**Phospholipids and ceramides in human urine at rest (negative-ion LC-MS)**

Urine was collected from young male wildland firefighters before a 45-minute strenuous hike in full gear. Lipids were extracted with chloroform and methanol and analysed by reverse-phase LC-MS/MS in negative-ion mode. Urinary lipids come mainly from cells and extracellular vesicles shed from the urinary tract, and urine concentration varies with hydration.

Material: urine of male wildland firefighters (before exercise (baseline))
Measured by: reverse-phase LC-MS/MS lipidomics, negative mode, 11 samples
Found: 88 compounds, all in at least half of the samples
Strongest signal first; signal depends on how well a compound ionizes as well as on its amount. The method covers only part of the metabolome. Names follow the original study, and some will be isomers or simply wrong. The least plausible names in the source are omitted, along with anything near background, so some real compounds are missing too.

{"metabolite": "PE P-18:0/20:4", "seen in": "11/11"}
{"metabolite": "PE P-16:0/20:4", "seen in": "11/11"}
{"metabolite": "PE P-16:0/18:1", "seen in": "11/11"}
{"metabolite": "PS 18:0_18:1", "seen in": "11/11"}
{"metabolite": "PE 18:0_20:4", "seen in": "11/11"}
{"metabolite": "PE 16:0_18:1", "seen in": "11/11"}
{"metabolite": "PE P-18:0/18:1", "seen in": "11/11"}
{"metabolite": "PE 18:0_18:1", "seen in": "11/11"}
{"metabolite": "PE 18:0_18:2", "seen in": "11/11"}
{"metabolite": "PE 16:0_20:4", "seen in": "11/11"}
{"metabolite": "PE 18:1_18:1", "seen in": "11/11"}
{"metabolite": "PS 18:0_20:4", "seen in": "11/11"}
{"metabolite": "PE P-18:0/18:2", "seen in": "11/11"}
{"metabolite": "PE P-16:0/18:2", "seen in": "11/11"}
{"metabolite": "PE P-16:0/22:5 or PE P-18:1/20:4", "seen in": "11/11"}
{"metabolite": "PI 18:0_20:4", "seen in": "11/11"}
{"metabolite": "PE 16:0_18:2", "seen in": "11/11"}
{"metabolite": "PS 16:0_18:1", "seen in": "11/11"}
{"metabolite": "PE 18:1_20:4", "seen in": "11/11"}
{"metabolite": "PE 18:1_18:2", "seen in": "11/11"}
{"metabolite": "PS 18:0_18:2", "seen in": "11/11"}
{"metabolite": "Cer 18:1;O2/24:0", "seen in": "11/11"}
{"metabolite": "PE O-18:0/20:4", "seen in": "11/11"}
{"metabolite": "PE P-16:0/22:6", "seen in": "11/11"}
{"metabolite": "PE P-18:1/18:1", "seen in": "11/11"}
{"metabolite": "PE O-16:0/20:4", "seen in": "11/11"}
{"metabolite": "PE P-18:0/22:6", "seen in": "11/11"}
{"metabolite": "Cer 18:1;O2/22:0", "seen in": "11/11"}
{"metabolite": "Cer 18:1;O2/16:0", "seen in": "11/11"}
{"metabolite": "PE P-16:0/20:3", "seen in": "11/11"}
{"metabolite": "PI 18:0_20:3", "seen in": "11/11"}
{"metabolite": "PI 18:0_18:1", "seen in": "11/11"}
{"metabolite": "Cer 18:1;O2/26:0", "seen in": "11/11"}
{"metabolite": "PE P-16:0/22:4", "seen in": "11/11"}
{"metabolite": "PE 16:0_22:6", "seen in": "11/11"}
{"metabolite": "PE P-18:0/20:3", "seen in": "11/11"}
{"metabolite": "Cer 18:1;O2/24:1", "seen in": "11/11"}
{"metabolite": "PE 18:0_20:3", "seen in": "11/11"}
{"metabolite": "PG 18:1_18:2", "seen in": "11/11"}
{"metabolite": "PG 18:1_18:1", "seen in": "11/11"}
{"metabolite": "PS 16:0_20:4", "seen in": "11/11"}
{"metabolite": "PE 17:0_18:1", "seen in": "11/11"}
{"metabolite": "Cer 18:1;O2/20:0 or Cer 16:1;O2/22:0", "seen in": "11/11"}
{"metabolite": "PE P-16:0/22:5 or PE P-18:0/20:5", "seen in": "11/11"}
{"metabolite": "Cer 18:0;O2/24:0", "seen in": "11/11"}
{"metabolite": "PE 16:0_20:3 or PE 18:1_18:2", "seen in": "11/11"}
{"metabolite": "Cer 18:1;O2/23:0", "seen in": "11/11"}
{"metabolite": "PE P-16:0/20:5", "seen in": "10/11"}
{"metabolite": "PS 16:0_18:2", "seen in": "11/11"}
{"metabolite": "PS 18:1_18:1", "seen in": "11/11"}
{"metabolite": "PE P-18:0/22:5 or PE P-20:1/20:4", "seen in": "10/11"}
{"metabolite": "PS 18:0_20:3", "seen in": "11/11"}
{"metabolite": "PI 18:0_18:2", "seen in": "11/11"}
{"metabolite": "PI 16:0_18:0", "seen in": "11/11"}
{"metabolite": "PI 16:0_18:1", "seen in": "11/11"}
{"metabolite": "LPE 18:0", "seen in": "11/11"}
{"metabolite": "PG 18:2_18:2", "seen in": "11/11"}
{"metabolite": "LPE 20:4", "seen in": "11/11"}
{"metabolite": "PE P-16:0/16:1", "seen in": "9/11"}
{"metabolite": "PE 17:0_20:4", "seen in": "9/11"}
{"metabolite": "Cer 18:1;O2/18:0", "seen in": "11/11"}
{"metabolite": "PI 16:0_20:4", "seen in": "11/11"}
{"metabolite": "PE P-16:0/16:0", "seen in": "11/11"}
{"metabolite": "Cer 18:0;O2/22:0", "seen in": "11/11"}
{"metabolite": "PE 18:2_18:2", "seen in": "9/11"}
{"metabolite": "PE O-18:0/18:2", "seen in": "9/11"}
{"metabolite": "PI 16:0_16:0", "seen in": "11/11"}
{"metabolite": "LPE 16:0", "seen in": "11/11"}
{"metabolite": "Cer 18:0;O2/16:0", "seen in": "11/11"}
{"metabolite": "PE O-16:0/22:6", "seen in": "10/11"}
{"metabolite": "Cer 18:0;O2/20:0", "seen in": "10/11"}
{"metabolite": "LPE P-18:0", "seen in": "11/11"}
{"metabolite": "LPE P-16:0", "seen in": "11/11"}
{"metabolite": "PI 18:1_20:4", "seen in": "11/11"}
{"metabolite": "PG 18:0_18:1", "seen in": "8/11"}
{"metabolite": "PI 16:0_18:2", "seen in": "11/11"}
{"metabolite": "PG 16:0_18:1", "seen in": "11/11"}
{"metabolite": "PI 18:1_18:1", "seen in": "11/11"}
{"metabolite": "LPE 18:1", "seen in": "11/11"}
{"metabolite": "PI 18:0_22:6", "seen in": "11/11"}
{"metabolite": "Cer 18:1;O2/14:0", "seen in": "11/11"}
{"metabolite": "PS 18:1_20:4", "seen in": "11/11"}
{"metabolite": "PI 16:0_20:3", "seen in": "11/11"}
{"metabolite": "PG 16:0_18:2", "seen in": "11/11"}
{"metabolite": "Cer 18:1;O2/17:0", "seen in": "11/11"}
{"metabolite": "PI 16:0_22:6", "seen in": "11/11"}
{"metabolite": "Cer 18:0;O2/18:0", "seen in": "7/11"}
{"metabolite": "LPS 18:1", "seen in": "11/11"}

Arachidonate- and oleate-containing ethanolamine plasmalogens (PE P-18:0/20:4, PE P-16:0/20:4, PE P-16:0/18:1) lead the list. Phosphatidylserines, led by PS 18:0_18:1, are notably prominent, as expected for membrane vesicles and shed cells.